Val-Leu

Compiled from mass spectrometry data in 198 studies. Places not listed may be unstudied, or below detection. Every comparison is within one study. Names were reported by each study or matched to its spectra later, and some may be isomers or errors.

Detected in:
- feces (Mus musculus): 19 studies
- feces (Homo sapiens): 16 studies
- cecal contents (Mus musculus): 7 studies
- blood serum (Homo sapiens): 6 studies
- liver (Mus musculus): 6 studies
- colon contents (Mus musculus): 6 studies
- blood plasma (Homo sapiens): 5 studies
- rumen fluid (Bos taurus): 4 studies
- blood serum (Mus musculus): 4 studies
- saliva (Homo sapiens): 3 studies
- urine (Homo sapiens): 3 studies
- intestinal contents (Mus musculus): 3 studies
- feces (Rattus norvegicus): 3 studies
- leaf (Arabidopsis thaliana): 2 studies
- feces (Bos taurus): 2 studies
- cultured cells (Escherichia coli): 2 studies
- cultured cells (Klebsiella pneumoniae): 2 studies
- gastrocnemius muscle (Mus musculus): 2 studies
- quadriceps muscle (Mus musculus): 2 studies
- cecal contents (Rattus norvegicus): 2 studies
- blood serum (Rattus norvegicus): 2 studies
- cultured cells (Staphylococcus aureus): 2 studies
- intestinal contents (Acrossocheilus fasciatus): 1 study
- cultured cells (Alexandrium pacificum): 1 study
- feces (Andrias davidianus): 1 study
- hindgut (Apis mellifera): 1 study
- abdomen (Apis mellifera): 1 study
- leaf (Arabidopsis thaliana with Botrytis cinerea): 1 study
- whole plant (Arabidopsis thaliana): 1 study
- leaf (Arabidopsis thaliana with Pseudomonas syringae): 1 study
- polyp (Aurelia coerulea): 1 study
- polyp (Aurelia coerulea with Bacillus paramycoides): 1 study
- fruiting body (Auricularia heimuer): 1 study
- leaf (Avena sativa): 1 study
- cultured cells (Bacillus siamensis): 1 study
- taproot (Beta vulgaris): 1 study
- liver (Bos grunniens): 1 study
- rectal contents (Bos taurus): 1 study
- leaf (Bougainvillea spectabilis): 1 study
- leaf (Camellia sinensis): 1 study
- inflorescence (Cannabis sativa): 1 study
- skeletal muscle (Capra hircus): 1 study
- rumen fluid (Capra hircus): 1 study
- shoot apical meristem (Carica papaya): 1 study
- seed (Chenopodium album): 1 study
- seed (Chenopodium formosanum): 1 study
- seed (Chenopodium quinoa): 1 study
- leaf (Chimonobambusa quadrangularis): 1 study
- cultured cells (Chlorella): 1 study
- pistil (Clematis): 1 study
- CHO cells (Cricetulus griseus): 1 study
- intestine (Danio rerio): 1 study
- bulbil (Dioscorea polystachya): 1 study
- brain (Eleutheronema tetradactylum): 1 study
- biofilm (Enterococcus faecalis): 1 study
- hepatopancreas (Eriocheir sinensis): 1 study
- feces (Felis catus): 1 study
- cecal contents (Gallus gallus): 1 study
- jejunal contents (Gallus gallus): 1 study
- leaf (Ginkgo biloba): 1 study
- cultured cells (Hannaella zeae): 1 study
- HEK293 cells (Homo sapiens): 1 study
- bronchoalveolar lavage fluid (Homo sapiens): 1 study
- colostrum (Homo sapiens): 1 study
- corneal epithelial cells (Homo sapiens): 1 study
- corneal epithelial cells (Homo sapiens with Panax notoginseng): 1 study
- bronchial epithelial lining fluid (Homo sapiens): 1 study
- skin (Homo sapiens): 1 study
- patient-derived xenograft tumor (Homo sapiens with Mus musculus): 1 study
- breast tumor (Homo sapiens): 1 study
- meconium (Homo sapiens): 1 study
- leukocytes (Homo sapiens): 1 study
- MCF-7 cells (Homo sapiens): 1 study
- colorectum (Homo sapiens): 1 study
- leaf (Kandelia obovata): 1 study
- bud (Lycium barbarum): 1 study
- hepatopancreas (Macrobrachium rosenbergii): 1 study
- flower bud (Malus domestica): 1 study
- seed (Medicago truncatula): 1 study
- cultured cells (Microcystis aeruginosa): 1 study
- intestinal contents (Micropterus salmoides): 1 study
- feces (Mus musculus with Romboutsia ilealis): 1 study
- colon (Mus musculus): 1 study
- tumor-associated macrophages (Mus musculus): 1 study
- feces (Mus musculus with Saccharomyces boulardii): 1 study
- subcutaneous adipose tissue (Mus musculus): 1 study
- colonic contents (Mus musculus): 1 study
- skeletal muscle (Mus musculus): 1 study
- embryonic fibroblasts (Mus musculus): 1 study
- heart (Mus musculus): 1 study
- brain (Mus musculus): 1 study
- leaf (Nicotiana tabacum): 1 study
- root (Nicotiana tabacum): 1 study
- longissimus dorsi muscle (Oryctolagus cuniculus): 1 study
- rumen fluid (Ovis aries): 1 study
- longissimus dorsi muscle (Ovis aries): 1 study
- rhizome (Paris polyphylla): 1 study
- leaf (Populus deltoides): 1 study
- phloem (Populus deltoides): 1 study
- esophagus (Rattus norvegicus): 1 study
- cultured cells (Saccharomyces cerevisiae): 1 study
- liver (Silurus meridionalis): 1 study
- intestinal contents (Siniperca chuatsi): 1 study
- fruit (Solanum lycopersicum): 1 study
- shoot (Solanum tuberosum): 1 study
- cultured cells (Streptomyces virginiae): 1 study
- cecal content (Sus scrofa): 1 study
- blood plasma (Sus scrofa): 1 study
- colon contents (Sus scrofa): 1 study
- placenta (Sus scrofa): 1 study
- longissimus dorsi muscle (Sus scrofa): 1 study
- heart (Sus scrofa): 1 study
- feces (Trachemys scripta elegans): 1 study
- anther (Triticum aestivum with Fusarium graminearum): 1 study
- mycelium (Verticillium dahliae): 1 study
- cane (Vitis vinifera): 1 study
- leaf (Vitis vinifera): 1 study
- leaf (Zea mays): 1 study
- forest soil (microbial community): 1 study
- agricultural soil (microbial community): 1 study
- fermented vegetable (microbial community with Brassica napus with Allium chrysanthum): 1 study
- stinky tofu brine (microbial community with Glycine max): 1 study

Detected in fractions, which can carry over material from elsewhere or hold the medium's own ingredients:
- cultured cells, culture medium (Akkermansia muciniphila): 1 study
- root exudate, root exudates (Arabidopsis thaliana): 1 study
- flower, culture medium (Dendrobium officinale): 1 study
- cultured cells, culture medium (Enterococcus faecalis): 1 study
- cultured cells, culture medium (Enterococcus faecium): 1 study
- root, root exudates (Glycine max): 1 study
- cultured cells, culture medium (Lacticaseibacillus rhamnosus): 1 study
- root, root exudates (Musa acuminata): 1 study
- cultured cells, culture medium (Saccharomyces cerevisiae): 1 study
- cultured cells, culture medium (Saccharomyces cerevisiae with Weissella confusa): 1 study
- cultured cells, culture medium (Weissella confusa): 1 study

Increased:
- forced-swimming fatigue vs normal control [serum of Sprague-Dawley rats]: 4x (n=3)
- LPS+OVA airway inflammation vs PBS control, females [caecal contents of juvenile BALB/c mice]: 2x (n=5)
- confrontation culture with fungal pathogen vs KH13 grown alone [mycelium of Streptomyces strain KH13 (Streptomyces virginiae) scraped from CPDA plates]: 1.8x (n=3)
- Pkm2 knockout (4-hydroxytamoxifen-induced Cre-ER) vs wild type [immortalized mouse embryonic fibroblasts (Pkm2 floxed, Cre-ER)]: 3.1x (n=4)
- 1% mucin in drinking water (1 month) vs normal water [feces of male C57BL/6N mice]: 6.2x (n=5)
- royal jelly vs no supplement, both on ethanol diet [feces of male C57BL/6J mice]: 2.4x (n=6)
- black rice varieties vs red rice varieties [mature unmilled grains of Asian rice (Oryza sativa) varieties]: 2.6x (n=24)
- ErbB2 knock-in plus ERRα knockout vs wild type [hearts of 15-week-old male FVB mice]: 3.6x (n=8)
- yogurt (fermented) vs non-fermented milk [lyophilized dairy products made from cow's milk]: quantified only in yogurt (n=5)
- PDAC tumor vs non-tumor pancreatic tissue [pancreatic tissue from patients with pancreatic ductal adenocarcinoma]: 1.8x (n=33)
- co-culture with Bacillus SG15 vs seawater, 32 days [polyps of the moon jellyfish Aurelia coerulea]: 1.7x (n=6)
- L. salivarius KS1018 1.5 × 10^9 CFU/day (56 days) vs no probiotic [rumen fluid of male Hu lambs]: 3x (n=7)
- acute wound edge day 1 vs unwounded skin [skin biopsies from the lower leg of older human adults]: 1.6x (n=13)
- 15 days vs 0 days of fermentation [Changsha stinky tofu fermentation brine]: 2.4x (n=6)
- 45 days vs 0 days of fermentation [Changsha stinky tofu fermentation brine]: 12x (n=6)
- 60 days vs 0 days of fermentation [Changsha stinky tofu fermentation brine]: 5.8x (n=6)

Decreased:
- expansion stage (115 days) vs initiation stage (70 days) [bulbils of field-grown Tiegun yam (Dioscorea polystachya)]: 1.8x (n=6)
- antibiotic treatment vs untreated [feces of female C57BL/6J mice]: 4.9x (n=8)
- 24 h fasting vs ad libitum feeding [intestinal contents of male C57BL/6J mice]: 3.3x (n=5)
- esca scorched leaves vs healthy vines [leaves of field-grown Vitis vinifera 'Malvasia Fina' vines]: 1.9x (n=6)
- esca scorched vs chlorotic leaves [leaves of field-grown Vitis vinifera 'Malvasia Fina' vines]: 1.5x (n=6)
- methylation-defective PKM2 (3RK) vs wild-type PKM2, both re-expressed in PKM2 knockout cells [human MCF-7 breast cancer cells]: 2.3x (n=4)